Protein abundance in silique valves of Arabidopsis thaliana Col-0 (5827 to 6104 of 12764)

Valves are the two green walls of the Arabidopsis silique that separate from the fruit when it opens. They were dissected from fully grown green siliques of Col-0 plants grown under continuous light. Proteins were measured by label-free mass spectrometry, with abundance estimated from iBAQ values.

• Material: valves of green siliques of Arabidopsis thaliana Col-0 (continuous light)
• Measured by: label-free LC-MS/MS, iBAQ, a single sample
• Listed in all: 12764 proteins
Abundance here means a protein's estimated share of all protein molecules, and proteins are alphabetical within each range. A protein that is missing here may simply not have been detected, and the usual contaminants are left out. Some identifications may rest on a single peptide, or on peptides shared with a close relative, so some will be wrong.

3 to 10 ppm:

| Symbol | Protein |
| --- | --- |
| AAAS | Aladin |
| AAE16 | Probable acyl-activating enzyme 16, chloroplastic |
| AATP2 | ADP,ATP carrier protein 2, chloroplastic |
| ABCB29 | ABC transporter B family member 29, chloroplastic |
| ABCB4 | ABC transporter B family member 4 |
| ABCI20 | ABC transporter I family member 20 |
| AIR9 | 187-kDa microtubule-associated protein AIR9 |
| AKHSDH2 | Bifunctional aspartokinase/homoserine dehydrogenase 2, chloroplastic |
| AL2 | PHD finger protein ALFIN-LIKE 2 |
| AOC3 | Allene oxide cyclase 3, chloroplastic |
| AP3M | AP-3 complex subunit mu |
| APG3 | Peptide chain release factor APG3, chloroplastic |
| APUM6 | Pumilio homolog 6, chloroplastic |
| ARD2 | Acireductone dioxygenase 2 |
| ARID4 | AT-rich interactive domain-containing protein 4 |
| At1g05960 | ARM repeat superfamily protein |
| At1g11480 | Eukaryotic translation initiation factor-like protein |
| At1g11905 | Endoplasmic reticulum transmembrane protein |
| At1g12850 | At1g12850/F13K23_8 |
| At1g14310 | F14L17.7 protein |
| At1g16700 | NADH dehydrogenase [ubiquinone] iron-sulfur protein 8-B, mitochondrial |
| At1g18980 | Germin-like protein subfamily T member 2 |
| At1g20540 | Transducin/WD40 repeat-like superfamily protein |
| At1g22440 | Alcohol dehydrogenase-like 2 |
| At1g22750 | Transmembrane protein |
| AT1G27540 |  |
| At1g30890 | Integral membrane HRF1 family protein |
| At1g48460 | Uncharacterized protein |
| At1g51560 | CREG-like beta-barrel domain-containing protein |
| At1g56440 | TPR5 |
| At1g65560 | Zinc-binding dehydrogenase family protein |
| At1g67820 | Probable protein phosphatase 2C 14 |
| At1g68680 | At1g68680 |
| At1g71790 | F-actin-capping protein subunit beta |
| At1g73240 | Nucleoporin protein Ndc1-Nup protein |
| At1g73390 | At1g73390 |
| At1g73620 | Pathogenesis-related thaumatin superfamily protein |
| At1g77550 | At1g77550 |
| At1g77840 | Probable eukaryotic translation initiation factor 5-2 |
| At1g78780 | Pathogenesis-related family protein |
| At2g03640 | At2g03640 |
| At2g05260 | (thale cress) hypothetical protein |
| At2g06010 | AT2G06010 protein |
| At2g15240 | At2g15240/F15A23.2 |
| At2g17787 | At2g17787 |
| At2g19790 | AP-4 complex subunit sigma |
| At2g22400 | Uncharacterized protein At2g22400 |
| At2g23940 | Transmembrane protein |
| At2g30700 | GPI-anchored protein |
| At2g32170 | Uncharacterized protein At2g32170 |
| At2g33600 | CRL2 |
| At2g37680 | Glucose-induced degradation-like protein |
| At3g04500 | (thale cress) hypothetical protein |
| At3g04710 | (thale cress) hypothetical protein |
| At3g05520 | F-actin-capping protein subunit alpha |
| At3g07170 | AT3G07170 protein |
| At3g07810 | Putative RNA-binding protein |
| At3g08980 | Mitochondrial inner membrane protease subunit 2 |
| At3g09800 | Coatomer subunit zeta-2 |
| AT3G11450 |  |
| At3g13160 | Small ribosomal subunit protein mS79 (rPPR3b) |
| At3g15710 | signal peptidase I |
| At3g16220 | Uncharacterized protein At3g16220 |
| At3g16230 | AT3G16230 protein |
| At3g18240 | Small ribosomal subunit protein mS35 mitochondrial conserved domain-containing protein |
| At3g23540 | Serine aminopeptidase S33 domain-containing protein |
| At3g24510 | Defensin-like protein 259 |
| At3g24570 | Peroxisomal membrane 22 kDa (Mpv17/PMP22) family protein |
| At3g44150 | Expp1 protein |
| At3g46280 | Uncharacterized protein At3g46280 |
| At3g48180 | (thale cress) hypothetical protein |
| At3g48200 | Transmembrane protein |
| AT3G48720 |  |
| At3g52070 | Uncharacterized protein |
| At3g55020 | Ypt/Rab-GAP domain of gyp1p superfamily protein |
| At3g62140 | FAM192A/Fyv6 N-terminal domain-containing protein |
| At4g09340 | Uncharacterized protein AT4g09340 |
| At4g10290 | RmlC-like cupins superfamily protein |
| At4g11270 | Uncharacterized protein At4g11270 |
| At4g13110 | Uncharacterized protein At4g13110 |
| At4g15010 | AT4G15010 protein |
| At4g15520 | tRNA/rRNA methyltransferase SpoU type domain-containing protein |
| At4g15955 | Alpha/beta-Hydrolases superfamily protein |
| At4g16765 | 2-oxoglutarate (2OG) and Fe(II)-dependent oxygenase superfamily protein |
| AT4G169907 |  |
| At4g17540 | Uncharacterized protein |
| At4g17790 | Uncharacterized protein At4g17790 |
| At4g17900 | Uncharacterized protein AT4g17900 |
| At4g23470 | PLAC8 family protein |
| At4g24100 | Protein kinase domain-containing protein |
| At4g25180 | At4g25180 |
| At4g25290 | DNA photolyase |
| At4g27640 | AT4G27640 protein |
| At4g31810 | Small ribosomal subunit protein mS47 |
| At4g32920 | Uncharacterized protein AT4g32920 |
| At4g33110 | S-adenosyl-L-methionine-dependent methyltransferases superfamily protein |
| At4g35560 | Uncharacterized protein At4g35560 |
| At5g04440 | (thale cress) hypothetical protein |
| At5g06480 | At5g06480 |
| At5g09300 | 2-oxoisovalerate dehydrogenase subunit alpha 2, mitochondrial |
| At5g09880 | Splicing factor-like protein |
| AT5G10700 |  |
| At5g11500 | NFACT RNA-binding domain-containing protein |
| AT5G15802 |  |
| At5g16210 | AT5g16210/T21H19_130 |
| At5g20200 | Nucleoporin-like protein |
| AT5G22850 |  |
| At5g27710 | Uncharacterized protein |
| At5g37070 | (thale cress) hypothetical protein |
| AT5G38600 |  |
| At5g38840 | FHA domain-containing protein |
| AT5G44000 | GST C-terminal domain-containing protein |
| At5g44410 | Berberine bridge enzyme-like 27 |
| At5g44710 | Small ribosomal subunit protein mS33 |
| AT5G48650 |  |
| At5g48970 | Mitochondrial thiamine diphosphate carrier 2 |
| At5g50840 | Alpha-taxilin-like protein |
| At5g51140 | RNA pseudouridine synthase 7 |
| At5g51950 | Uncharacterized protein At5g51950 |
| At5g53180 | Polypyrimidine tract-binding protein homolog 2 |
| At5g57000 | Uncharacterized protein At5g57000 |
| At5g58410 | E3 ubiquitin-protein ligase listerin |
| At5g59700 | Probable receptor-like protein kinase At5g59700 |
| At5g60680 | Senescence regulator |
| At5g66830 | Putative F-box protein At5g66830 |
| AT5G66860 |  |
| ATG18F | Autophagy-related protein 18f |
| ATG9 | Autophagy-related protein 9 |
| B''ALPHA | Serine/threonine protein phosphatase 2A regulatory subunit B''alpha |
| B''DELTA | Probable serine/threonine protein phosphatase 2A regulatory subunit B''delta |
| BASS6 | Probable sodium/metabolite cotransporter BASS6, chloroplastic |
| BCA6 | Beta carbonic anhydrase 6, mitochondrial |
| BCAT2 | Branched-chain-amino-acid aminotransferase 2, chloroplastic |
| BET11 | Bet1-like SNARE 1-1 |
| BGAL12 | Beta-galactosidase 12 |
| BGLU45 | Beta-glucosidase 45 |
| BRIZ2 | BRAP2 RING ZnF UBP domain-containing protein 2 |
| CAMTA2 | Calmodulin-binding transcription activator 2 |
| CBL10 | Calcineurin B-like protein 10 |
| CBSDUF3 | DUF21 domain-containing protein At2g14520 |
| CCC1 | Cation-chloride cotransporter 1 |
| CESA3 | Cellulose synthase A catalytic subunit 3 [UDP-forming] |
| CID10 | Polyadenylate-binding protein-interacting protein 10 |
| CID7 | Polyadenylate-binding protein-interacting protein 7 |
| CKB1 | Casein kinase II subunit beta-1 |
| CKX1 | Cytokinin dehydrogenase 1 |
| CLPC2 | Chaperone protein ClpC2, chloroplastic |
| CP2 | 2-oxoglutarate and iron-dependent oxygenase domain-containing protein CP2 |
| CRK1 | CDPK-related kinase 1 |
| CRL | Chromophore lyase CRL, chloroplastic |
| CRPK1 | Cold-responsive protein kinase 1 |
| CRWN3 | Protein CROWDED NUCLEI 3 |
| CRYD | Cryptochrome DASH, chloroplastic/mitochondrial |
| CXE20 | Carboxylesterase 20 |
| CYP59 | Peptidyl-prolyl cis-trans isomerase CYP59 |
| CYP97A3 | Protein LUTEIN DEFICIENT 5, chloroplastic |
| DGAT3 | Diacylglycerol O-acyltransferase 3 |
| DRT101 | Phosphoacetylglucosamine mutase |
| DTX16 | Protein DETOXIFICATION 16 |
| DXO1 | NAD-capped RNA hydrolase DXO1 |
| DXS | 1-deoxy-D-xylulose-5-phosphate synthase, chloroplastic |
| ECT4 | YTH domain-containing protein ECT4 |
| emb1129 |  |
| FOLB3 | Probable dihydroneopterin aldolase 3 |
| FOLK | Farnesol kinase, chloroplastic |
| FTSHI4 | Probable inactive ATP-dependent zinc metalloprotease FTSHI 4, chloroplastic |
| FUT12 | Putative fucosyltransferase-like protein |
| GASA6 | Gibberellin-regulated protein 6 |
| GC5 | Golgin candidate 5 |
| GFA2 | Chaperone protein dnaJ GFA2, mitochondrial |
| GH3.17 | Indole-3-acetic acid-amido synthetase GH3.17 |
| GH3.9 | Putative indole-3-acetic acid-amido synthetase GH3.9 |
| GLX2-1 | Hydroxyacylglutathione hydrolase 1, mitochondrial |
| GSTF7 | Glutathione S-transferase F7 |
| GUX1 | UDP-glucuronate:xylan alpha-glucuronosyltransferase 1 |
| GUX2 | UDP-glucuronate:xylan alpha-glucuronosyltransferase 2 |
| INVB | Probable alkaline/neutral invertase B |
| IQD32 | Protein IQ-DOMAIN 32 |
| IYO | Transcriptional elongation regulator MINIYO |
| KAKU4 | Protein KAKU4 |
| KNAT3 | Homeobox protein knotted-1-like 3 |
| LCMT1 | Leucine carboxyl methyltransferase 1 homolog |
| LPP1 | Lipid phosphate phosphatase 1 |
| LPXC5 |  |
| LSM5 | Sm-like protein LSM5 |
| LSM6A | Sm-like protein LSM6A |
| LUL4 | Probable E3 ubiquitin-protein ligase LUL4 |
| M3KE1 | MAP3K epsilon protein kinase 1 |
| MAP70.1 | Microtubule-associated protein 70-1 |
| MBD1 | Methyl-CpG-binding domain-containing protein 1 |
| MEFG2 | Elongation factor G-2, mitochondrial |
| MES8 | Methylesterase 8 |
| MFDR | NADPH:adrenodoxin oxidoreductase, mitochondrial |
| Mge1 | GrpE protein homolog 1, mitochondrial |
| MIP3 | Sec1 family domain-containing protein MIP3 |
| MKK3 | Mitogen-activated protein kinase kinase 3 |
| MNS5 | Alpha-mannosidase I MNS5 |
| MO1 | Monooxygenase 1 |
| MOB1A | MOB kinase activator-like 1A |
| MOS2 | Protein MOS2 |
| MSI3 | WD-40 repeat-containing protein MSI3 |
| MSL5 | Mechanosensitive ion channel protein 5 |
| MTERF8 | Transcription termination factor MTERF8, chloroplastic |
| MURE | UDP-N-acetylmuramoyl-L-alanyl-D-glutamate--2,6-diaminopimelate ligase MurE homolog, chloroplastic |
| NAA25 | N-terminal acetyltransferase B complex auxiliary subunit NAA25 |
| NAC018 | NAC domain-containing protein 18 |
| NFD3 | Small ribosomal subunit protein uS11m |
| NIFU2 | NifU-like protein 2, chloroplastic |
| NPF6.2 | Protein NRT1/ PTR FAMILY 6.2 |
| NRPB7 | DNA-directed RNA polymerase II subunit 7 |
| NRPB9A | DNA-directed RNA polymerases II, IV and V subunit 9A |
| NUP160 | Nuclear pore complex protein NUP160 |
| NUP85 | Nuclear pore complex protein NUP85 |
| OFUT9 | O-fucosyltransferase 9 |
| OPT1 | Oligopeptide transporter 1 |
| ORLIKE | Protein ORANGE-LIKE, chloroplastic |
| PAO5 | Probable polyamine oxidase 5 |
| PBL16 | Probable serine/threonine-protein kinase PBL16 |
| PBL5 | Probable serine/threonine-protein kinase PBL5 |
| PDIL2-2 | Protein disulfide-isomerase like 2-2 |
| PER36 | Peroxidase 36 |
| PER63 | Peroxidase 63 |
| PETJ | Cytochrome c6, chloroplastic |
| PEX19-1 | Peroxisome biogenesis protein 19-1 |
| PHF1 | SEC12-like protein 1 |
| PHOX3 | Protein PHOX3 |
| PIS1 | CDP-diacylglycerol--inositol 3-phosphatidyltransferase 1 |
| PLDBETA1 | Phospholipase D beta 1 |
| PMD1 | Peroxisomal and mitochondrial division factor 1 |
| PME7 | Probable pectinesterase/pectinesterase inhibitor 7 |
| PSI3 | Protein PSK SIMULATOR 3 |
| PTAC10 | Protein PLASTID TRANSCRIPTIONALLY ACTIVE 10 |
| PTAC12 | Protein PLASTID TRANSCRIPTIONALLY ACTIVE 12, chloroplastic |
| PUB43 | U-box domain-containing protein 43 |
| PUB44 | U-box domain-containing protein 44 |
| PUX7 | Plant UBX domain-containing protein 7 |
| PVA43 | Vesicle-associated protein 4-3 |
| PYG7 | Tetratricopeptide repeat domain-containing protein PYG7, chloroplastic |
| PYM | Partner of Y14 and mago |
| RABA4B | Ras-related protein RABA4b |
| RH52 | DEAD-box ATP-dependent RNA helicase 52 |
| RHG1A | Probable E3 ubiquitin-protein ligase RHG1A |
| RLP54 | Receptor-like protein 54 |
| RLT3 | Homeobox-DDT domain protein RLT3 |
| RPI1 | Probable ribose-5-phosphate isomerase 1 |
| RPL35AD | Large ribosomal subunit protein eL33x |
| RPN3B | 26S proteasome non-ATPase regulatory subunit 3 homolog B |
| RPS17C | Small ribosomal subunit protein eS17x |
| RPS2D | Small ribosomal subunit protein uS5w |
| RPS5B | Small ribosomal subunit protein uS7y |
| RPS9C | Small ribosomal subunit protein uS4y |
| RPSaB | Small ribosomal subunit protein uS2y |
| RPT4B | 26S proteasome regulatory subunit S10B homolog B |
| RRC1 | Protein RRC1 |
| RTM1 | Protein RESTRICTED TEV MOVEMENT 1 |
| RUS2 | Protein root UVB sensitive 2, chloroplastic |
| SAC1 | Phosphatidylinositol-3-phosphatase SAC1 |
| SMU2 | Suppressor of mec-8 and unc-52 protein homolog 2 |
| SPD1 | Protein SEEDLING PLASTID DEVELOPMENT 1 |
| SPK1 | Guanine nucleotide exchange factor SPIKE 1 |
| SRK2I | Serine/threonine-protein kinase SRK2I |
| STR4A | Rhodanese-like domain-containing protein 4A, chloroplastic |
| STY17 | Serine/threonine-protein kinase STY17 |
| TAP46 | PP2A regulatory subunit TAP46 |
| TCP22 | Transcription factor TCP22 |
| THO3 | THO complex subunit 3 |
| TPR2 |  |
| TPS10 | Probable alpha,alpha-trehalose-phosphate synthase [UDP-forming] 10 |
| TUN | UDP-glycosyltransferase TURAN |
| UBP24 | Ubiquitin carboxyl-terminal hydrolase 24 |
| UBP5 | Ubiquitin carboxyl-terminal hydrolase 5 |
| UGT79B8 | UDP-glycosyltransferase 79B8 |
| VAD1 | Protein VASCULAR ASSOCIATED DEATH 1, chloroplastic |
| VPS37-1 | Vacuolar protein-sorting-associated protein 37 homolog 1 |
| VSR3 | Vacuolar-sorting receptor 3 |
| WSD6 | Wax ester synthase/diacylglycerol acyltransferase 6 |
| XRN4 | 5'-3' exoribonuclease 4 |
| YLMG1-1 | YlmG homolog protein 1-1, chloroplastic |